**Positive-mode LC-MS metabolites of Cornus wilsoniana rhizosphere soil in mildly rocky-desertified karst**

Cornus wilsoniana, a dogwood cultivated for its oil-rich fruit, was one of three plantation species sampled in karst western Hunan; these soils come from plots graded as mild rocky desertification. Rhizosphere soil from three trees per plot was combined and extracted with methanol for untargeted reverse-phase LC-MS in positive ion mode. Detected compounds may stem from roots, soil microbes or organic residues.

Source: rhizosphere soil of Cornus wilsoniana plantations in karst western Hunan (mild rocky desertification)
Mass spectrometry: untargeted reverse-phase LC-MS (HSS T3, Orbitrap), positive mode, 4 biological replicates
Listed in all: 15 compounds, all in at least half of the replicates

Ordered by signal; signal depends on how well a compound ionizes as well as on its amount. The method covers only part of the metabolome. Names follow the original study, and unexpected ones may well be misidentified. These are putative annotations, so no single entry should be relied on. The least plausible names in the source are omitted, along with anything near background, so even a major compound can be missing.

| rank | name |
| --- | --- |
| 1 | Valine |
| 2 | Trehalose |
| 3 | Proline |
| 4 | Asparagine |
| 5 | Oleic acid |
| 6 | Phenylalanine |
| 7 | Adenine |
| 8 | Ferulic acid |
| 9 | Adenosine |
| 10 | Nicotinamide |
| 11 | Guanine |
| 12 | trans-Cinnamic acid |
| 13 | Hypoxanthine |
| 14 | 5'-Methylthioadenosine |
| 15 | Arginine |

Amino acids (valine, proline, asparagine, phenylalanine) and the disaccharide trehalose are among the strongest signals. The purines adenine and adenosine, and nicotinamide, are also prominent, along with ferulic and trans-cinnamic acid.